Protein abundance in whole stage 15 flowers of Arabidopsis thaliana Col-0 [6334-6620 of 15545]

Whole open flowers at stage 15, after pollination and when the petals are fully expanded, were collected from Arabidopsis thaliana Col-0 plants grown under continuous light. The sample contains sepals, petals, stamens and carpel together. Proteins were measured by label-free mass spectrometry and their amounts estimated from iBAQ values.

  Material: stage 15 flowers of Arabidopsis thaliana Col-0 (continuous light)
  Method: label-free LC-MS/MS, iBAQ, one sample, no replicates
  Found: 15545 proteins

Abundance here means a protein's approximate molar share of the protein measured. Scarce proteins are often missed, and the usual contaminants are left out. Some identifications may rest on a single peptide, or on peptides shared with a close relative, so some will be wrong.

Rank	Gene name	Accession	Description	Amount (ppm)
6334	UXS6	Q9ZV36	UDP-glucuronic acid decarboxylase 6	12
6335	At4g34290	AT4G34290	(thale cress) hypothetical protein	12
6336	SKL1	Q9LW20	Probable inactive shikimate kinase like 1, chloroplastic	12
6337	At5g66330	AT5G66330	Leucine-rich repeat (LRR) family protein	12
6338	HSCB	Q8L7K4	Iron-sulfur cluster co-chaperone protein HscB homolog	12
6339	At5g50840	AT5G50840	Alpha-taxilin-like protein	12
6340	At1g24240	AT1G24240	At1g24240/F3I6_17	12
6341	At1g73940	AT1G73940	(thale cress) hypothetical protein	12
6342	DDR4	F4IDY7	DDT domain-containing protein DDR4	12
6343	At4g06599	Q8W3M6	Ubiquitin-like domain-containing CTD phosphatase	12
6344	At1g75210	AT1G75210	Cytosolic IMP-GMP specific 5-nucleotidase, putative	12
6345	At1g71690	AT1G71690	Uncharacterized protein	12
6346	At5g16890	AT5G16890	Exostosin family protein	12
6347	GAE2	Q9LPC1	UDP-glucuronate 4-epimerase 2	12
6348	NSI	Q7X9V3	GCN5-related N-acetyltransferase 2, chloroplastic	12
6349	ycf2-A	P56786	Protein Ycf2	12
6350	At1g70720	AT1G70720	Plant invertase/pectin methylesterase inhibitor superfamily protein	12
6351	At3g08930	Q9SR93	LIMR family protein At3g08930	12
6352	EML	Q9M9H3	Embryogenesis-like protein	12
6353	CKL11	Q39050	Casein kinase 1-like protein 11	12
6354	CYCH1-1	Q8W5S1	Cyclin-H1-1	12
6355	At3g46100	O82413	Histidine--tRNA ligase, chloroplastic/mitochondrial	12
6356	At5g22200	AT5G22200	Late embryogenesis abundant (LEA) hydroxyproline-rich glycoprotein family	12
6357	TYRDC	Q9M0G4	Tyrosine decarboxylase 2	12
6358	At3g12300	AT3G12300	BUG22	12
6359	MIOX5	Q9FJU4	Inositol oxygenase 5	12
6360	PUX2	Q9ZU93	Plant UBX domain-containing protein 2	12
6361	At1g66940	AT1G66940	non-specific serine/threonine protein kinase	12
6362	TAF5	Q6S7B0	Transcription initiation factor TFIID subunit 5	12
6363	M3KE1	Q9LJD8	MAP3K epsilon protein kinase 1	12
6364	URGT1	Q9SRE4	UDP-rhamnose/UDP-galactose transporter 1	12
6365	HSD2	Q9STY8	11-beta-hydroxysteroid dehydrogenase-like 2	12
6366	At4g27740	Q2V3E2	Protein yippee-like At4g27740	12
6367	THG1	F4IRQ5	tRNA(His) guanylyltransferase 1	12
6368	At2g30105	P0C895	LRR repeats and ubiquitin-like domain-containing protein At2g30105	12
6369	At5g15980	Q8LPF1	Small ribosomal subunit protein mS81 (rPPR8)	12
6370	At1g13130	AT1G13130	At1g13130	12
6371	LCB2b	Q9M304	Long chain base biosynthesis protein 2b	12
6372	At1g22970	AT1G22970	Cyclin-D1-binding protein	12
6373	MED6	F4IXJ7	Mediator of RNA polymerase II transcription subunit 6	12
6374	GSTT3	Q9FHE1	Glutathione S-transferase T3	12
6375	RPA1B	Q9SD82	Replication protein A 70 kDa DNA-binding subunit B	12
6376	At1g08580	AT1G08580	(thale cress) hypothetical protein	12
6377	CPK32	Q6NLQ6	Calcium-dependent protein kinase 32	12
6378	At5g35200	Q9LHS0	Putative clathrin assembly protein At5g35200	12
6379	MVP1	Q7XA74	Inactive GDSL esterase/lipase-like protein 25	12
6380	SWEETIE	F4HRS2	Protein SWEETIE	12
6381	RIN4	Q8GYN5	RPM1-interacting protein 4	12
6382	XYLT	Q9LDH0	Beta-1,2-xylosyltransferase	12
6383	BGAL3	Q9SCV9	Beta-galactosidase 3	12
6384	At5g66810	AT5G66810	CTLH domain-containing protein	12
6385	At4g31570	AT4G31570	Nucleoporin	12
6386	CYP63	Q9LY75	Peptidyl-prolyl cis-trans isomerase CYP63	12
6387	SNAP30	Q9LMG8	Putative SNAP25 homologous protein SNAP30	12
6388	IRX10	Q9FZJ1	Probable beta-1,4-xylosyltransferase IRX10	12
6389	At4g10000	AT4G10000	Thioredoxin family protein	12
6390	At1g77700	AT1G77700	Pathogenesis-related thaumatin superfamily protein	12
6391	UTR3	Q9M9S6	UDP-galactose/UDP-glucose transporter 3	12
6392	At3g59630	AT3G59630	2-(3-amino-3-carboxypropyl)histidine synthase subunit 2	12
6393	TPS8	Q0WUI9	Probable alpha,alpha-trehalose-phosphate synthase [UDP-forming] 8	12
6394	At3g06040	AT3G06040	Ribosomal protein L12/ ATP-dependent Clp protease adaptor protein ClpS family protein	12
6395	At4g08280	AT4G08280	Glutaredoxin-like protein	12
6396	At1g12830	AT1G12830	F13K23.8 protein	12
6397	CYP72A11	Q9LUC9	Cytochrome P450 72A11	12
6398	SHM7	Q84WV0	Serine hydroxymethyltransferase 7	12
6399	At1g17350	Q9LQI7	Probable complex I intermediate-associated protein 30	12
6400	At1g42440	AT1G42440	At1g42440/F7F22_7	12
6401	BSH	P93045	Chromatin structure-remodeling complex protein BSH	12
6402	At3g17130	AT3G17130	Plant invertase/pectin methylesterase inhibitor superfamily protein	12
6403	At2g40800	AT2G40800	(thale cress) hypothetical protein	12
6404	SCPL27	Q9SFB5	Serine carboxypeptidase-like 27	12
6405	TFIIA-S	Q39236	Transcription initiation factor IIA subunit 2	12
6406	At2g23370	AT2G23370	Cyclin delta-3	12
6407	At1g15370	AT1G15370	Coatomer subunit zeta	12
6408	At1g71070	AT1G71070	At1g71070/F23N20_6	12
6409	FTSHI4	F4KF14	Probable inactive ATP-dependent zinc metalloprotease FTSHI 4, chloroplastic	12
6410	MEMB11	Q9SJL6	Membrin-11	12
6411	At3g06530	Q9C8Z4	Uncharacterized protein At3g06530	12
6412	At1g28140	AT1G28140	F3H9.20 protein	12
6413	At4g31350	AT4G31350	Core-2/I-branching beta-1,6-N-acetylglucosaminyltransferase family protein	12
6414	TOUSLED	Q39238	Serine/threonine-protein kinase TOUSLED	12
6415	AL2	Q9SRM4	PHD finger protein ALFIN-LIKE 2	12
6416	At5g10740	Q8LAY8	Probable protein phosphatase 2C 69	12
6417	VPS24-1	Q9FFB3	Vacuolar protein sorting-associated protein 24 homolog 1	12
6418	ALA1	P98204	Phospholipid-transporting ATPase 1	12
6419	At1g06620	Q84MB3	1-aminocyclopropane-1-carboxylate oxidase homolog 1	12
6420	FHY3	Q9LIE5	Protein FAR-RED ELONGATED HYPOCOTYL 3	12
6421	At1g27430	AT1G27430	GYF domain-containing protein	12
6422	DUF7	Q8H0V4	DUF724 domain-containing protein 7	12
6423	At2g04690	AT2G04690	Pyridoxamine 5'-phosphate oxidase family protein	12
6424	MPP10	Q9FJY5	M phase phosphoprotein 10	12
6425	RZ1B	O22703	Glycine-rich RNA-binding protein RZ1B	12
6426	ABCI17	Q9C9W0	ABC transporter I family member 17	12
6427	ML1	Q8W4I9	Protein MEI2-like 1	12
6428	FMOGS-OX2	Q94K43	Flavin-containing monooxygenase FMO GS-OX2	12
6429	At1g15810	AT1G15810	Small ribosomal subunit protein uS15c	12
6430	At1g30680	B5X582	Twinkle homolog protein, chloroplastic/mitochondrial	12
6431	PAO3	Q9LYT1	Polyamine oxidase 3	12
6432	APF1	Q8VYV9	Aspartyl protease family protein 1	12
6433	CALS3	Q9LXT9	Callose synthase 3	12
6434	At3g58180	Q94JW0	Deoxyhypusine hydroxylase	12
6435	At5g07360	AT5G07360	Amidase family protein	12
6436	At1g18180	AT1G18180	3-oxo-5-alpha-steroid 4-dehydrogenase (DUF1295)	12
6437	JMJ24	F4HZD1	E3 ubiquitin-protein ligase JMJ24	12
6438	MAP65-6	Q9SIS3	65-kDa microtubule-associated protein 6	12
6439	ERF110	Q70II3	Ethylene-responsive transcription factor ERF110	12
6440	At5g46850	AT5G46850	Phosphatidylinositol-glycan biosynthesis class X-like protein	12
6441	At1g09160	O80492	Probable protein phosphatase 2C 5	12
6442	MOS1	Q9SB63	Protein MODIFIER OF SNC1 1	12
6443	At2g37680	AT2G37680	Glucose-induced degradation-like protein	12
6444	At1g03760	AT1G03760	Prefoldin chaperone subunit family protein	12
6445	CLPF	Q67Y99	Clp protease adapter protein ClpF, chloroplastic	12
6446	GASA6	Q6NMQ7	Gibberellin-regulated protein 6	12
6447	At5g42660	AT5G42660	TOD1/MUCI70 glycosyltransferase-like domain-containing protein	12
6448	At2g04650	AT2G04650	Uncharacterized protein	12
6449	S40-1	Q9C7N7	Protein S40-1	12
6450	PER40	O23474	Peroxidase 40	12
6451	PDE338	Q9M9H4	Protein PIGMENT DEFECTIVE 338, chloroplastic	12
6452	At1g04900	AT1G04900	Protein arginine methyltransferase NDUFAF7	12
6453	At1g11940	AT1G11940	Core-2/I-branching beta-1,6-N-acetylglucosaminyltransferase family protein	12
6454	AHL14	A1L4X7	AT-hook motif nuclear-localized protein 14	12
6455	ULP2B	Q8L7S0	Probable ubiquitin-like-specific protease 2B	12
6456	RH28	Q9ZRZ8	DEAD-box ATP-dependent RNA helicase 28	12
6457	HPTG1	Q94F27	Hydroxyproline O-galactosyltransferase HPGT1	12
6458	AT5G23950	AT5G23950		12
6459	At1g27752	AT1G27752	Ubiquitin system component Cue protein	12
6460	At5g65250	AT5G65250	Transmembrane protein	12
6461	FATB	Q9SJE2	Palmitoyl-acyl carrier protein thioesterase, chloroplastic	12
6462	PSD	Q7PC79	Exportin-T	12
6463	NAT12	Q3E7D0	Nucleobase-ascorbate transporter 12	12
6464	At5g53310	AT5G53310	(thale cress) hypothetical protein	12
6465	At2g01220	AT2G01220	Uncharacterized protein At2g01220	12
6466	YSL1	Q6R3L0	Metal-nicotianamine transporter YSL1	12
6467	SWI3D	Q8VY05	SWI/SNF complex subunit SWI3D	12
6468	CRWN2	Q9SAF6	Protein CROWDED NUCLEI 2	12
6469	At1g08040	AT1G08040	Trimethylguanosine synthase (DUF707)	11
6470	HIPP33	F4JZL7	Heavy metal-associated isoprenylated plant protein 33	11
6471	NFYB3	O23310	Nuclear transcription factor Y subunit B-3	11
6472	At5g61310	Q9FLK2	Probable cytochrome c oxidase subunit 5C-3	11
6473	At1g15060	AT1G15060	Alpha/beta hydrolase family protein	11
6474	SYTF	AT3G18370		11
6475	TIP4-1	O82316	Aquaporin TIP4-1	11
6476	At4g04360	AT4G04360	Transmembrane protein, putative (DUF1068)	11
6477	At5g54855	AT5G54855	AT1g27100/T7N9_16	11
6478	AT1G07030	AT1G07030		11
6479	EGY1	Q949Y5	Probable zinc metalloprotease EGY1, chloroplastic	11
6480	At5g67350	AT5G67350	At5g67350	11
6481	At4g20320	AT4G20320	CTP synthase (glutamine hydrolyzing)	11
6482	HLP	Q93Z17	Large ribosomal subunit protein uL14mz	11
6483	JMJ25	Q9SSE9	Lysine-specific demethylase JMJ25	11
6484	UGT89A2	Q9LZD8	UDP-glycosyltransferase 89A2	11
6485	AT5G01430	AT5G01430		11
6486	ROPGAP7	Q8RWQ4	Rho GTPase-activating protein 7	11
6487	At2g28360	AT2G28360	SIT4 phosphatase-associated family protein	11
6488	TAR2	Q94A02	Tryptophan aminotransferase-related protein 2	11
6489	UBC5	P42749	Ubiquitin-conjugating enzyme E2 5	11
6490	STE1	Q39208	Delta(7)-sterol-C5(6)-desaturase 1	11
6491	ELP2	F4I1S7	Elongator complex protein 2	11
6492	ASG2	Q94BQ3	Protein ALTERED SEED GERMINATION 2	11
6493	At2g44540	O64889	Endoglucanase 12	11
6494	At5g02540	AT5G02540	NAD(P)-binding Rossmann-fold superfamily protein	11
6495	At3g13510	AT3G13510	(thale cress) hypothetical protein	11
6496	At1g14170	AT1G14170	F7A19.25 protein	11
6497	NRPE1	Q5D869	DNA-directed RNA polymerase V subunit 1	11
6498	MDC12.19	Q6GKV1	Protein GET4	11
6499	PUB6	O48700	U-box domain-containing protein 6	11
6500	FH	Q9ZR07	Frataxin, mitochondrial	11
6501	FER2	Q9SRL5	Ferritin-2, chloroplastic	11
6502	SPY	Q96301	Probable UDP-N-acetylglucosamine--peptide N-acetylglucosaminyltransferase SPINDLY	11
6503	At3g21360	Q9LIG0	Clavaminate synthase-like protein At3g21360	11
6504	NPF8.2	Q9LFB8	Protein NRT1/ PTR FAMILY 8.2	11
6505	DTX29	Q38956	Protein DETOXIFICATION 29	11
6506	At5g18230	AT5G18230	Uncharacterized protein At5g18230	11
6507	IF3-1	Q6NLP2	Translation initiation factor IF3-1, mitochondrial	11
6508	At3g03060	AT3G03060	AAA+ ATPase domain-containing protein	11
6509	At2g18630	Q56XQ0	UPF0496 protein At2g18630	11
6510	RDM4	Q8GYP3	RNA-directed DNA methylation 4	11
6511	SCRL19	P82638	Defensin-like protein 241	11
6512	OSCA1.2	Q5XEZ5	Hyperosmolality-gated Ca2+ permeable channel 1.2	11
6513	PDIL1-5	A3KPF5	Protein disulfide isomerase-like 1-5	11
6514	SPHK2	F2Y4A3	Sphingosine kinase 2	11
6515	BGAL12	Q9SCV0	Beta-galactosidase 12	11
6516	DPBF3	Q9LES3	ABSCISIC ACID-INSENSITIVE 5-like protein 2	11
6517	PROPEP1	Q9LV87	Precursor of elicitor peptide 1	11
6518	At1g01440	AT1G01440	(thale cress) hypothetical protein	11
6519	ARID6	C0SUW7	AT-rich interactive domain-containing protein 6	11
6520	IMK3	C0LGP9	Probable leucine-rich repeat receptor-like protein kinase IMK3	11
6521	At5g48380	Q9ASS4	Probably inactive leucine-rich repeat receptor-like protein kinase At5g48380	11
6522	GOS11	Q9LMP7	Golgi SNAP receptor complex member 1-1	11
6523	KPHMT2	Q9M315	3-methyl-2-oxobutanoate hydroxymethyltransferase 2, mitochondrial	11
6524	MAP65-7	Q8L836	65-kDa microtubule-associated protein 7	11
6525	PHOX1	F4IRM4	Protein PHOX1	11
6526	UMK1	Q8VY84	Probable UMP-CMP kinase 1	11
6527	SERK1	Q94AG2	Somatic embryogenesis receptor kinase 1	11
6528	CRK9	O65469	Putative cysteine-rich receptor-like protein kinase 9	11
6529	SRL1	Q8RWB1	Pre-mRNA splicing factor SR-like 1	11
6530	VAD1	F4HVW5	Protein VASCULAR ASSOCIATED DEATH 1, chloroplastic	11
6531	AT3G15480	AT3G15480		11
6532	RGLG2	Q9LY87	E3 ubiquitin-protein ligase RGLG2	11
6533	At5g51220	AT5G51220	Uncharacterized protein At5g51220	11
6534	SPL4	Q9S7A9	Squamosa promoter-binding-like protein 4	11
6535	At4g01590	AT4G01590	DNA-directed RNA polymerase III subunit	11
6536	BSK8	Q9FHD7	Serine/threonine-protein kinase BSK8	11
6537	MED20A	Q6NPF4	Mediator of RNA polymerase II transcription subunit 20a	11
6538	TAF6	Q9MAU3	Transcription initiation factor TFIID subunit 6	11
6539	POLA	Q9FHA3	DNA polymerase alpha catalytic subunit	11
6540	NHD1	Q9LT68	Sodium/proton antiporter 1	11
6541	GLY1	Q949Q0	Glycerol-3-phosphate dehydrogenase [NAD(+)] 2, chloroplastic	11
6542	AAE18	Q84P17	Probable acyl-activating enzyme 18, peroxisomal	11
6543	CMT3	Q94F88	DNA (cytosine-5)-methyltransferase CMT3	11
6544	At3g24510	Q9LV55	Defensin-like protein 259	11
6545	PSA3	Q9M3C6	Photosystem I assembly factor PSA3, chloroplastic	11
6546	RABC2A	O49841	Ras-related protein RABC2a	11
6547	NUDT9	Q8VYR2	Nudix hydrolase 9	11
6548	At3g25940	AT3G25940	DNA-directed RNA polymerase subunit	11
6549	At4g08960	AT4G08960	Serine/threonine-protein phosphatase 2A activator	11
6550	At2g40280	Q9SIZ3	Probable methyltransferase PMT23	11
6551	PAT13	Q94C49	Probable protein S-acyltransferase 13	11
6552	At3g52120	Q94C11	SURP and G-patch domain-containing protein 1-like protein	11
6553	At3g01185	AT3G01185	Prolamin-like protein (DUF784)	11
6554	OM64	F4KCL7	Outer envelope protein 64, mitochondrial	11
6555	PLT2	Q9XIH6	Putative polyol transporter 2	11
6556	XCP1	O65493	Cysteine protease XCP1	11
6557	AT5G10700	AT5G10700		11
6558	RPL10B	Q08770	Large ribosomal subunit protein uL16y	11
6559	SMC2-1	Q9C5Y4	Structural maintenance of chromosomes protein 2-1	11
6560	At3g56290	AT3G56290	GATA-type transcription activator N-terminal domain-containing protein	11
6561	At4g31860	Q9SZ53	Probable protein phosphatase 2C 60	11
6562	At5g14680	AT5G14680	Adenine nucleotide alpha hydrolases-like superfamily protein	11
6563	RABA5C	P28187	Ras-related protein RABA5c	11
6564	RALF23	Q9LUS7	Rapid alkalinization factor 23	11
6565	GIF3	Q93VH6	GRF1-interacting factor 3	11
6566	MED17	F4K460	Mediator of RNA polymerase II transcription subunit 17	11
6567	NUP43	Q24JJ9	Nuclear pore complex protein NUP43	11
6568	At4g25870	AT4G25870	At4g25870	11
6569	PTB	Q9MAC5	Polypyrimidine tract-binding protein homolog 1	11
6570	At3g45620	AT3G45620	Transducin/WD40 repeat-like superfamily protein	11
6571	CCC1	Q2UVJ5	Cation-chloride cotransporter 1	11
6572	At1g27595	AT1G27595	Symplekin	11
6573	VIP5	Q9C950	Protein RTF1 homolog	11
6574	ATRPC14	AT2G29540		11
6575	XTH30	Q38908	Probable xyloglucan endotransglucosylase/hydrolase protein 30	11
6576	At5g01460	Q9M028	LIMR family protein At5g01460	11
6577	At5g58480	Q9FGH4	Glucan endo-1,3-beta-glucosidase 9	11
6578	NLE1	Q9FLX9	Notchless protein homolog	11
6579	At4g33625	AT4G33625	At4g33625	11
6580	EPSIN3	Q93YP4	Clathrin interactor EPSIN 3	11
6581	UBA1A	Q9SHZ6	UBP1-associated proteins 1A	11
6582	At1g29220	AT1G29220	Transcriptional regulator family protein	11
6583	RSA1	F4IS91	Protein SHORT ROOT IN SALT MEDIUM 1	11
6584	CBP60C	C0SV51	Calmodulin-binding protein 60 C	11
6585	PUB42	Q9CAA7	Putative U-box domain-containing protein 42	11
6586	CYP734A1	O48786	Cytochrome P450 734A1	11
6587	FBP1	Q94BQ5	Folate-binding protein 1	11
6588	RPT4B	Q9MAK9	26S proteasome regulatory subunit S10B homolog B	11
6589	At2g17350	AT2G17350	At2g17350	11
6590	At3g28670	AT3G28670	At3g28670	11
6591	PRK3	Q9M1L7	Pollen receptor-like kinase 3	11
6592	PME68	Q8LPF3	Probable pectinesterase 68	11
6593	ATILP1	AT1G17210		11
6594	CPSF30	A9LNK9	30-kDa cleavage and polyadenylation specificity factor 30	11
6595	At3g20350	AT3G20350	Actin cytoskeleton-regulatory complex pan-like protein	11
6596	GLO3	Q24JJ8	Peroxisomal (S)-2-hydroxyacid oxidase GLO3	11
6597	At1g09920	AT1G09920	TRAF-type domain-containing protein	11
6598	SOT11	Q8RV79	Cytosolic sulfotransferase 11	11
6599	At1g71080	AT1G71080	(thale cress) hypothetical protein	11
6600	SRF3	Q6R2K3	Protein STRUBBELIG-RECEPTOR FAMILY 3	11
6601	At1g16960	AT1G16960	DC-UbP/UBTD2 N-terminal domain-containing protein	11
6602	FTSHI1	O22993	Probable inactive ATP-dependent zinc metalloprotease FTSHI 1, chloroplastic	11
6603	MON1	Q9SKN1	Vacuolar fusion protein MON1 homolog	11
6604	HAM1	Q9FLF7	Histone acetyltransferase of the MYST family 1	11
6605	APS3	O23324	ATP-sulfurylase 3, chloroplastic	11
6606	NRPD3B	Q39212	DNA-directed RNA polymerases IV and V subunit 3B	11
6607	SMG7	A9QM73	Nonsense-mediated mRNA decay factor SMG7	11
6608	AT5G38720	AT5G38720		11
6609	PYRR	Q9STY4	Riboflavin biosynthesis protein PYRR, chloroplastic	11
6610	LDL1	Q8VXV7	Lysine-specific histone demethylase 1 homolog 1	11
6611	At4g15640	AT4G15640	Adenylyl cyclase	11
6612	At5g27560	AT5G27560	DUF1995 domain protein, putative (DUF1995)	11
6613	At1g26795	AT1G26795	S-protein homolog	11
6614	ARP9	Q9LSW2	Actin-related protein 9	11
6615	CHX15	Q9SIT5	Cation/H(+) antiporter 15	11
6616	MED19A	Q9FMP0	Mediator of RNA polymerase II transcription subunit 19a	11
6617	RLP54	F4KHA2	Receptor-like protein 54	11
6618	B'THETA	Q8LF36	Serine/threonine protein phosphatase 2A 57 kDa regulatory subunit B' theta isoform	11
6619	At5g55860	Q9LVQ4	WEB family protein At5g55860	11
6620	At5g19300	AT5G19300	At5g19300	11